== CL 16:0_16:1_18:1_18:2 ==

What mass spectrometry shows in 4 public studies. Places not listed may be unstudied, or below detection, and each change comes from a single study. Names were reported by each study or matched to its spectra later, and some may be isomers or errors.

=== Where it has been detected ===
  liver (Mus musculus); 2 studies
  cultured cells (Candida albicans); 1 study
  cancer-associated adipocytes (Mus musculus); 1 study
  hepatocytes (Mus musculus); 1 study